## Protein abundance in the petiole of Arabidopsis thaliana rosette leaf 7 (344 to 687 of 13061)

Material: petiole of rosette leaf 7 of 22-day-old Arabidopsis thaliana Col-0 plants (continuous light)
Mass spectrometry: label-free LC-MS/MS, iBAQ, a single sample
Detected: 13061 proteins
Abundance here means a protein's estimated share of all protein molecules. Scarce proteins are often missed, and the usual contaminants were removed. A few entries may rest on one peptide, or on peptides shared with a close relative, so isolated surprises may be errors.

344. RPL9, Large ribosomal subunit protein bL9c [0.059%]
345. IIL1, 3-isopropylmalate dehydratase large subunit, chloroplastic [0.059%]
346. NIR1, Ferredoxin--nitrite reductase, chloroplastic [0.058%]
347. LHCB2.2, Chlorophyll a-b binding protein 2.2, chloroplastic [0.058%]
348. RGP2, UDP-arabinopyranose mutase 2 [0.058%]
349. PDIL1-1, Protein disulfide isomerase-like 1-1 [0.057%]
350. LFNR2, Ferredoxin--NADP reductase, leaf isozyme 2, chloroplastic [0.057%]
351. PGM2, Probable 2,3-bisphosphoglycerate-independent phosphoglycerate mutase 2 [0.057%]
352. UGP1, UTP--glucose-1-phosphate uridylyltransferase 1 [0.057%]
353. RPS28C, Small ribosomal subunit protein eS28x [0.057%]
354. GSH1, Glutamate--cysteine ligase, chloroplastic [0.057%]
355. ASP1, Aspartate aminotransferase, mitochondrial [0.057%]
356. At2g20420, Succinate--CoA ligase [ADP-forming] subunit beta, mitochondrial [0.057%]
357. CHLI2, Magnesium-chelatase subunit ChlI-2, chloroplastic [0.057%]
358. At3g12390, Nascent polypeptide-associated complex subunit alpha-like protein 1 [0.056%]
359. At1g78830, EP1-like glycoprotein 2 [0.055%]
360. At5g58330, Malate dehydrogenase [NADP], chloroplastic [0.055%]
361. MLP28, MLP-like protein 28 [0.055%]
362. CRT2, Calreticulin-2 [0.055%]
363. PSAT1, Phosphoserine aminotransferase 1, chloroplastic [0.055%]
364. GRF4, 14-3-3-like protein GF14 phi [0.054%]
365. GLYR1, Glyoxylate/succinic semialdehyde reductase 1 [0.054%]
366. KAS1, 3-oxoacyl-[acyl-carrier-protein] synthase I, chloroplastic [0.054%]
367. TPT, Triose phosphate/phosphate translocator TPT, chloroplastic [0.054%]
368. At5g01750, Protein LURP-one-related 15 [0.054%]
369. RD21A, Cysteine proteinase RD21A [0.054%]
370. ENODL19, Early nodulin-like protein 19 [0.053%]
371. MPPbeta, Probable mitochondrial-processing peptidase subunit beta, mitochondrial [0.053%]
372. VHA-C, V-type proton ATPase subunit C [0.053%]
373. At1g23190, Probable phosphoglucomutase, cytoplasmic 1 [0.053%]
374. YchF1, Obg-like ATPase 1 [0.052%]
375. CPX1, Coproporphyrinogen-III oxidase 1, chloroplastic [0.052%]
376. ACR11, ACT domain-containing protein ACR11 [0.052%]
377. CNX1, Calnexin homolog 1 [0.052%]
378. RPL12B, Large ribosomal subunit protein uL11y [0.052%]
379. EBP1, ERBB-3 BINDING PROTEIN 1 [0.051%]
380. PDX13, Pyridoxal 5'-phosphate synthase subunit PDX1.3 [0.051%]
381. TUBB4, Tubulin beta-4 chain [0.051%]
382. RPL17B, Large ribosomal subunit protein uL22y [0.051%]
383. CDC48A, Cell division control protein 48 homolog A [0.051%]
384. SDH, Sorbitol dehydrogenase [0.051%]
385. RPL4, Large ribosomal subunit protein uL4c [0.051%]
386. RPS27D, Small ribosomal subunit protein eS27w [0.051%]
387. At3g47520, Malate dehydrogenase, chloroplastic [0.051%]
388. AOR, NADPH-dependent alkenal/one oxidoreductase, chloroplastic [0.051%]
389. NRS/ER, Bifunctional dTDP-4-dehydrorhamnose 3,5-epimerase/dTDP-4-dehydrorhamnose reductase [0.051%]
390. BCAT4, Methionine aminotransferase BCAT4 [0.051%]
391. CYFBP, Fructose-1,6-bisphosphatase, cytosolic [0.051%]
392. HSP90-5, Heat shock protein 90-5, chloroplastic [0.05%]
393. CPN60, Chaperonin CPN60, mitochondrial [0.05%]
394. BCA4, Beta carbonic anhydrase 4 [0.05%]
395. PIP2-2, Aquaporin PIP2-2 [0.05%]
396. GSTF8, Glutathione S-transferase F8, chloroplastic [0.05%]
397. RPL8A, Large ribosomal subunit protein uL2z [0.049%]
398. DAP, LL-diaminopimelate aminotransferase, chloroplastic [0.049%]
399. FOLD2, Bifunctional protein FolD 2 [0.049%]
400. ADF2, Actin-depolymerizing factor 2 [0.049%]
401. GSTL3, Glutathione S-transferase L3 [0.048%]
402. NTF2B, Nuclear transport factor 2B [0.048%]
403. PBP1, PYK10-binding protein 1 [0.048%]
404. GLN1-2, Glutamine synthetase cytosolic isozyme 1-2 [0.048%]
405. RPL7B, Large ribosomal subunit protein uL30y [0.048%]
406. RPS7A, Small ribosomal subunit protein eS7z [0.048%]
407. TUBA3 [0.048%]
408. GSTU13, Glutathione S-transferase U13 [0.048%]
409. MAM1, Methylthioalkylmalate synthase 1, chloroplastic [0.048%]
410. At1g71500, Uncharacterized protein At1g71500 [0.048%]
411. SAHH2, Adenosylhomocysteinase 2 [0.048%]
412. PGM1, 2,3-bisphosphoglycerate-independent phosphoglycerate mutase 1 [0.047%]
413. CURT1A, Protein CURVATURE THYLAKOID 1A, chloroplastic [0.047%]
414. VSP1, Vegetative storage protein 1 [0.047%]
415. GAPA2, Glyceraldehyde-3-phosphate dehydrogenase GAPA2, chloroplastic [0.047%]
416. At1g33590, Leucine-rich repeat (LRR) family protein [0.047%]
417. HS1, Stress-response A/B barrel domain-containing protein HS1 [0.047%]
418. ACO3, Aconitate hydratase 3, mitochondrial [0.047%]
419. At1g14810, Semialdehyde dehydrogenase family protein [0.047%]
420. IDH1, Isocitrate dehydrogenase [NAD] regulatory subunit 1, mitochondrial [0.047%]
421. PDH2, Pyruvate dehydrogenase E1 component subunit beta-1, mitochondrial [0.047%]
422. At1g29660, GDSL esterase/lipase At1g29660 [0.046%]
423. RPS17, Small ribosomal subunit protein uS17c [0.046%]
424. GAMMACA2, Gamma carbonic anhydrase 2, mitochondrial [0.046%]
425. RPL31, Large ribosomal subunit protein bL31c [0.046%]
426. CAD9, Probable cinnamyl alcohol dehydrogenase 9 [0.046%]
427. FSD1, Superoxide dismutase [Fe] 1, chloroplastic [0.046%]
428. RPL11, Large ribosomal subunit protein uL11c [0.045%]
429. CPN10, 10 kDa chaperonin, mitochondrial [0.045%]
430. ACBP6, Acyl-CoA-binding domain-containing protein 6 [0.045%]
431. FLA2, Fasciclin-like arabinogalactan protein 2 [0.045%]
432. E1 ALPHA, Pyruvate dehydrogenase E1 component subunit alpha-1, mitochondrial [0.045%]
433. At1g04040, At1g04040/F21M11_2 [0.045%]
434. At3g52300, ATP synthase subunit d, mitochondrial [0.045%]
435. VTE3, 2-methyl-6-phytyl-1,4-hydroquinone methyltransferase, chloroplastic [0.045%]
436. RPS15A, Small ribosomal subunit protein uS19u [0.044%]
437. ACO1, Aconitate hydratase 1 [0.044%]
438. RPL36C, Large ribosomal subunit protein eL36x [0.044%]
439. FTRC, Ferredoxin-thioredoxin reductase catalytic chain, chloroplastic [0.044%]
440. BGLU44, Beta-glucosidase 44 [0.044%]
441. AMC4, Metacaspase-4 [0.044%]
442. PIP1-3, Aquaporin PIP1-3 [0.044%]
443. PED1, 3-ketoacyl-CoA thiolase 2, peroxisomal [0.044%]
444. HTR2, Histone H3.1 [0.044%]
445. CBBY, CBBY-like protein [0.043%]
446. AVP1, Pyrophosphate-energized vacuolar membrane proton pump 1 [0.043%]
447. CDSP32, Thioredoxin-like protein CDSP32, chloroplastic [0.043%]
448. ATX1, Copper transport protein ATX1 [0.043%]
449. ASP2, Aspartate aminotransferase, cytoplasmic isozyme 1 [0.043%]
450. At2g21250, NAD(P)-linked oxidoreductase superfamily protein [0.043%]
451. At5g11200, RNA helicase [0.043%]
452. SUR1, S-alkyl-thiohydroximate lyase SUR1 [0.043%]
453. RPS11C, Small ribosomal subunit protein uS17x [0.043%]
454. MRSA2, Peptide methionine sulfoxide reductase A2 [0.043%]
455. LRX3, Leucine-rich repeat extensin-like protein 3 [0.043%]
456. AXS2, UDP-D-apiose/UDP-D-xylose synthase 2 [0.043%]
457. AT5G44020 [0.043%]
458. At5g02240, Uncharacterized protein At5g02240 [0.043%]
459. CLPP5, ATP-dependent Clp protease proteolytic subunit 5, chloroplastic [0.043%]
460. PGD2, 6-phosphogluconate dehydrogenase, decarboxylating 2 [0.043%]
461. At5g13450, ATP synthase subunit O, mitochondrial [0.043%]
462. At5g47030, ATP synthase subunit delta', mitochondrial [0.043%]
463. NTR2, Thioredoxin reductase 2 [0.042%]
464. ATPC, ATP synthase subunit gamma, mitochondrial [0.042%]
465. CYTB5-C, Cytochrome B5 isoform C [0.042%]
466. LEC, Lectin-like protein LEC [0.042%]
467. RPL10AA, Large ribosomal subunit protein uL1z [0.042%]
468. At1g66430, Probable fructokinase-6, chloroplastic [0.042%]
469. LLP, Lectin-like protein [0.042%]
470. TIF3I1, Eukaryotic translation initiation factor 3 subunit I [0.042%]
471. CYP20-1, Peptidyl-prolyl cis-trans isomerase CYP20-1 [0.042%]
472. ARGAH2, Arginase 2, chloroplastic/mitochondrial [0.041%]
473. HCF136, Photosystem II stability/assembly factor HCF136, chloroplastic [0.041%]
474. CPN10-2, 10 kDa chaperonin 2, chloroplastic [0.041%]
475. PAB1, Proteasome subunit alpha type-2-A [0.041%]
476. RPL24, Large ribosomal subunit protein uL24c [0.041%]
477. MET1, Protein MET1, chloroplastic [0.041%]
478. CHC2, Clathrin heavy chain 2 [0.041%]
479. PGDH1, D-3-phosphoglycerate dehydrogenase 1, chloroplastic [0.041%]
480. At3g48140, (thale cress) hypothetical protein [0.041%]
481. PMM, Phosphomannomutase [0.041%]
482. PAG1, Proteasome subunit alpha type-3 [0.041%]
483. At1g68590, Small ribosomal subunit protein cS23z [0.04%]
484. AIG2B, Protein AIG2 B [0.04%]
485. CYTB5-D, Cytochrome B5 isoform D [0.04%]
486. PIP2-7, Aquaporin PIP2-7 [0.04%]
487. AT3G53990 [0.04%]
488. BCAT3, Branched-chain-amino-acid aminotransferase 3, chloroplastic [0.04%]
489. AT1G15140 [0.04%]
490. XTH24, Xyloglucan endotransglucosylase/hydrolase protein 24 [0.04%]
491. At3g54400, Peptidase A1 domain-containing protein [0.04%]
492. RPS2B, Small ribosomal subunit protein uS5y/uS5u/uS5v [0.04%]
493. HEME2, Uroporphyrinogen decarboxylase 2, chloroplastic [0.04%]
494. PDIL2-1, Protein disulfide-isomerase like 2-1 [0.04%]
495. At5g01650, Tautomerase/MIF superfamily protein [0.04%]
496. At4g22690, Putative cytochrome P450 protein [0.04%]
497. CYP38, Peptidyl-prolyl cis-trans isomerase CYP38, chloroplastic [0.04%]
498. At2g21160, Translocon-associated protein subunit alpha [0.04%]
499. AKR2B, Ankyrin repeat domain-containing protein 2B [0.04%]
500. CRT1, Calreticulin-1 [0.039%]
501. At1g03680, Thioredoxin M1, chloroplastic [0.039%]
502. At2g21620, (thale cress) hypothetical protein [0.039%]
503. RPS30A, Small ribosomal subunit protein eS30z/eS30y/eS30x [0.039%]
504. CYTB5-E, Cytochrome b5 isoform E [0.039%]
505. At3g26460, Major latex protein-like [0.039%]
506. At2g21530, At2g21530 [0.039%]
507. MPA1, Puromycin-sensitive aminopeptidase [0.039%]
508. PAP6, Plastid-lipid-associated protein 6, chloroplastic [0.039%]
509. GDPDL1, Glycerophosphodiester phosphodiesterase GDPDL1 [0.039%]
510. SOT18, Cytosolic sulfotransferase 18 [0.039%]
511. GLYK, D-glycerate 3-kinase, chloroplastic [0.038%]
512. At3g08740, Elongation factor P (EF-P) family protein [0.038%]
513. PAP26, Bifunctional purple acid phosphatase 26 [0.038%]
514. ADG2, Glucose-1-phosphate adenylyltransferase large subunit 1, chloroplastic [0.038%]
515. PSAG, Photosystem I reaction center subunit V, chloroplastic [0.038%]
516. RPL30B, Large ribosomal subunit protein eL30y [0.038%]
517. CCH, Copper transport protein CCH [0.038%]
518. BSD2, Protein BUNDLE SHEATH DEFECTIVE 2, chloroplastic [0.038%]
519. AT5G62350 [0.038%]
520. UGT74B1, UDP-glycosyltransferase 74B1 [0.038%]
521. At5g13850, Nascent polypeptide-associated complex subunit alpha-like protein 3 [0.038%]
522. PSB27-1, Photosystem II repair protein PSB27-H1, chloroplastic [0.037%]
523. OEP161, Outer envelope pore protein 16-1, chloroplastic [0.037%]
524. PHS2, Alpha-glucan phosphorylase 2, cytosolic [0.037%]
525. RPL4A, Large ribosomal subunit protein uL4z [0.037%]
526. RPL35A, Large ribosomal subunit protein uL29z [0.037%]
527. RABH1B, Ras-related protein RABH1b [0.037%]
528. IDH5, Isocitrate dehydrogenase [NAD] catalytic subunit 5, mitochondrial [0.037%]
529. ACO2, 1-aminocyclopropane-1-carboxylate oxidase 2 [0.037%]
530. At5g24490, 30S ribosomal protein [0.037%]
531. XYL1, Alpha-xylosidase 1 [0.037%]
532. At3g24170, Glutathione reductase, cytosolic [0.037%]
533. SSU3, 3-isopropylmalate dehydratase small subunit 3 [0.037%]
534. TUBB5, Tubulin beta-5 chain [0.037%]
535. AT3G44100 [0.037%]
536. TIL, Temperature-induced lipocalin-1 [0.037%]
537. At1g75040, Pathogenesis-related protein 5 [0.037%]
538. HEL, Hevein-like preproprotein [0.037%]
539. PIP2-4, Probable aquaporin PIP2-4 [0.036%]
540. HSP70-14, Heat shock 70 kDa protein 14 [0.036%]
541. MTHFR2, Methylenetetrahydrofolate reductase (NADH) 2 [0.036%]
542. ASN2, Asparagine synthetase [glutamine-hydrolyzing] 2 [0.036%]
543. ATJ3, Chaperone protein dnaJ 3 [0.036%]
544. At1g09640, Probable elongation factor 1-gamma 1 [0.036%]
545. CP29A, 29 kDa ribonucleoprotein, chloroplastic [0.036%]
546. clpP1, Chloroplastic ATP-dependent Clp protease proteolytic subunit 1 [0.036%]
547. RPS20B, Small ribosomal subunit protein uS10y [0.036%]
548. At1g60710, Probable aldo-keto reductase 4 [0.036%]
549. GDI1, Guanosine nucleotide diphosphate dissociation inhibitor 1 [0.036%]
550. ENH1 [0.036%]
551. DHAR3, Glutathione S-transferase DHAR3, chloroplastic [0.036%]
552. CBSX3, CBS domain-containing protein CBSX3, mitochondrial [0.036%]
553. TS1, Threonine synthase 1, chloroplastic [0.036%]
554. YMF19, ATP synthase protein YMF19 [0.036%]
555. GRF10, 14-3-3-like protein GF14 epsilon [0.036%]
556. VHA-a3, V-type proton ATPase subunit a3 [0.035%]
557. At1g76160, Pectinesterase, putative [0.035%]
558. RPL21, Large ribosomal subunit protein bL21c [0.035%]
559. MDAR2, Monodehydroascorbate reductase 2 [0.035%]
560. SAR1A, Small COPII coat GTPase SAR1A [0.035%]
561. At5g28840, GDP-mannose 3,5-epimerase [0.035%]
562. CP33, RNA-binding protein CP33, chloroplastic [0.035%]
563. TIG, Trigger factor-like protein TIG, Chloroplastic [0.035%]
564. At2g45180, At2g45180 [0.035%]
565. FQR1, NAD(P)H dehydrogenase (quinone) FQR1 [0.035%]
566. PBD2, Proteasome subunit beta type-2-B [0.035%]
567. PBA1, Proteasome subunit beta type-6 [0.035%]
568. RPS24A, Small ribosomal subunit protein eS24z [0.035%]
569. NDPK3, Nucleoside diphosphate kinase III, chloroplastic/mitochondrial [0.035%]
570. COX6B-1, Cytochrome c oxidase subunit 6b-1 [0.035%]
571. CBR1, NADH--cytochrome b5 reductase 1 [0.035%]
572. PER42, Peroxidase 42 [0.035%]
573. RPL10, Large ribosomal subunit protein uL10c [0.034%]
574. ALDH10A8, Aminoaldehyde dehydrogenase ALDH10A8, chloroplastic [0.034%]
575. RANBP1A, Ran-binding protein 1 homolog a [0.034%]
576. RPS19A, Small ribosomal subunit protein eS19z [0.034%]
577. CRD1, Magnesium-protoporphyrin IX monomethyl ester [oxidative] cyclase, chloroplastic [0.034%]
578. At2g47710, Adenine nucleotide alpha hydrolases-like superfamily protein [0.034%]
579. rps5, Small ribosomal subunit protein uS5c [0.034%]
580. ACP4, Acyl carrier protein 4, chloroplastic [0.034%]
581. At4g24830, Argininosuccinate synthase, chloroplastic [0.034%]
582. APX3, L-ascorbate peroxidase 3 [0.034%]
583. BTF3, Basic transcription factor 3 [0.034%]
584. ALAAT1, Alanine aminotransferase 1, mitochondrial [0.034%]
585. PAE7, Pectin acetylesterase 7 [0.034%]
586. AT1G17100 [0.034%]
587. CYP83A1, Cytochrome P450 83A1 [0.034%]
588. RPL28C, Large ribosomal subunit protein eL28y [0.033%]
589. BOU, Mitochondrial carnitine/acylcarnitine carrier-like protein [0.033%]
590. PPL1, PsbP-like protein 1, chloroplastic [0.033%]
591. At4g30010, AT4g30010/F6G3_40 [0.033%]
592. TL29, Thylakoid lumenal 29 kDa protein, chloroplastic [0.033%]
593. SPDSYN1, Spermidine synthase 1 [0.033%]
594. At3g23600, Dienelactone hydrolase domain-containing protein [0.033%]
595. RPS25B, Small ribosomal subunit protein eS25y [0.033%]
596. At2g32520, Alpha/beta-Hydrolases superfamily protein [0.033%]
597. GDI2, Guanosine nucleotide diphosphate dissociation inhibitor 2 [0.033%]
598. CML13, Probable calcium-binding protein CML13 [0.033%]
599. ALDH2B4, Aldehyde dehydrogenase family 2 member B4, mitochondrial [0.033%]
600. At5g52840, Probable NADH dehydrogenase [ubiquinone] 1 alpha subcomplex subunit 5, mitochondrial [0.033%]
601. PIP1-5, Probable aquaporin PIP1-5 [0.033%]
602. PBF1, Proteasome subunit beta type-1 [0.032%]
603. PNSL5, Photosynthetic NDH subunit of lumenal location 5, chloroplastic [0.032%]
604. RPS10C, Small ribosomal subunit protein eS10x [0.032%]
605. At1g56190, Phosphoglycerate kinase 2, chloroplastic [0.032%]
606. LACS4, Long chain acyl-CoA synthetase 4 [0.032%]
607. APS4, ATP sulfurylase 4, chloroplastic [0.032%]
608. At1g04170, protein-synthesizing GTPase [0.032%]
609. RPT6A, 26S proteasome regulatory subunit 8 homolog A [0.032%]
610. At3g11780, MD-2-related lipid recognition domain-containing protein / ML domain-containing protein [0.032%]
611. LPD2, Dihydrolipoyl dehydrogenase 2, chloroplastic [0.032%]
612. CYT1, Mannose-1-phosphate guanylyltransferase 1 [0.031%]
613. UMK3, UMP-CMP kinase 3 [0.031%]
614. TSA1, Tryptophan synthase alpha chain, chloroplastic [0.031%]
615. DRT101, Phosphoacetylglucosamine mutase [0.031%]
616. At5g10160, 3-hydroxyacyl-[acyl-carrier-protein] dehydratase [0.031%]
617. At4g18440, Adenylosuccinate lyase [0.031%]
618. RPL37C, Large ribosomal subunit protein eL37x [0.031%]
619. NAP1;2, Nucleosome assembly protein 1;2 [0.031%]
620. At4g02580, NADH dehydrogenase [ubiquinone] flavoprotein 2, mitochondrial [0.031%]
621. BTR1, Protein BTR1 [0.031%]
622. At5g08300, Succinate--CoA ligase [ADP-forming] subunit alpha-1, mitochondrial [0.031%]
623. SAM1, S-adenosylmethionine synthase 1 [0.031%]
624. BFRUCT4, Acid beta-fructofuranosidase 4, vacuolar [0.031%]
625. PYRE-F, Uridine 5'-monophosphate synthase [0.031%]
626. PAE1, Proteasome subunit alpha type-5-A [0.031%]
627. RPS3AA, Small ribosomal subunit protein eS1z [0.031%]
628. AKR2A, Ankyrin repeat domain-containing protein 2A [0.031%]
629. PHS1, Alpha-glucan phosphorylase 1 [0.031%]
630. At1g52740, Probable histone H2A variant 3 [0.031%]
631. PER12, Peroxidase 12 [0.031%]
632. DIM, Delta(24)-sterol reductase [0.031%]
633. At1g21440, At1g21440 [0.03%]
634. LRX4, Leucine-rich repeat extensin-like protein 4 [0.03%]
635. At1g29470, Probable methyltransferase PMT24 [0.03%]
636. PGD3, 6-phosphogluconate dehydrogenase, decarboxylating 3, chloroplastic [0.03%]
637. LYSA2, Diaminopimelate decarboxylase 2, chloroplastic [0.03%]
638. PDIL1-4, Protein disulfide isomerase-like 1-4 [0.03%]
639. RABB1C, Ras-related protein RABB1c [0.03%]
640. At5g08530, NADH dehydrogenase [ubiquinone] flavoprotein 1, mitochondrial [0.03%]
641. EMB2360, Glutathione reductase, chloroplastic [0.03%]
642. VHA-H, V-type proton ATPase subunit H [0.03%]
643. RTNLB1, Reticulon-like protein B1 [0.03%]
644. MSR4, Peptide methionine sulfoxide reductase A4, chloroplastic [0.03%]
645. At5g20950, Beta-D-glucan exohydrolase-like protein [0.03%]
646. DAPF, Diaminopimelate epimerase, chloroplastic [0.03%]
647. LTA2, Dihydrolipoyllysine-residue acetyltransferase component 4 of pyruvate dehydrogenase complex, chloroplastic [0.03%]
648. EMB1241 [0.03%]
649. AOC2, Allene oxide cyclase 2, chloroplastic [0.03%]
650. At4g31480, Coatomer subunit beta-1 [0.03%]
651. At1g67280, Probable lactoylglutathione lyase, chloroplastic [0.03%]
652. PDH-E1 ALPHA, Pyruvate dehydrogenase E1 component subunit alpha-3, chloroplastic [0.03%]
653. BAM5, Beta-amylase 5 [0.03%]
654. At4g02530, Thylakoid lumenal 16.5 kDa protein, chloroplastic [0.03%]
655. MDAR5, Monodehydroascorbate reductase, chloroplastic/mitochondrial [0.03%]
656. rps15, Small ribosomal subunit protein uS15c [0.03%]
657. PAD1, Proteasome subunit alpha type-7-A [0.029%]
658. ALDH2C4, Aldehyde dehydrogenase family 2 member C4 [0.029%]
659. RPS16-1, Small ribosomal subunit protein bS16cy [0.029%]
660. At2g21870, Probable ATP synthase 24 kDa subunit, mitochondrial [0.029%]
661. AT2G30200 [0.029%]
662. ACLB-2, ATP-citrate synthase beta chain protein 2 [0.029%]
663. At1g73230, Nascent polypeptide-associated complex subunit beta [0.029%]
664. SSU2, 3-isopropylmalate dehydratase small subunit 2 [0.029%]
665. At5g11420, BIIDXI-like protein At5g11420 [0.029%]
666. TIC110, Protein TIC110, chloroplastic [0.029%]
667. CCT8, T-complex protein 1 subunit theta [0.029%]
668. CCOAOMT1, Caffeoyl-CoA O-methyltransferase 1 [0.029%]
669. At3g55410, 2-oxoglutarate dehydrogenase, E1 subunit-like protein [0.029%]
670. SAM2, S-adenosylmethionine synthase 2 [0.029%]
671. CGR2, Probable pectin methylesterase CGR2 [0.029%]
672. AAC2, ADP,ATP carrier protein 2, mitochondrial [0.029%]
673. CBR2, NADH-cytochrome b5 reductase-like protein [0.029%]
674. AIP1-2, Actin-interacting protein 1-2 [0.029%]
675. SOT16, Cytosolic sulfotransferase 16 [0.029%]
676. CAP1, Cyclase-associated protein 1 [0.029%]
677. ATOZI1 [0.029%]
678. At1g13930, Nodulin-related protein 2 [0.028%]
679. At3g62120, Proline--tRNA ligase, cytoplasmic [0.028%]
680. GLL23, Inactive GDSL esterase/lipase-like protein 23 [0.028%]
681. HOL1, Thiocyanate methyltransferase 1 [0.028%]
682. AT5G56350 [0.028%]
683. ISPG, 4-hydroxy-3-methylbut-2-en-1-yl diphosphate synthase (ferredoxin), chloroplastic [0.028%]
684. At3g62530, Uncharacterized protein At3g62530 [0.028%]
685. UGP2, UTP--glucose-1-phosphate uridylyltransferase 2 [0.028%]
686. PSB28, Photosystem II reaction center PSB28 protein, chloroplastic [0.028%]
687. MYH, Adenine DNA glycosylase [0.028%]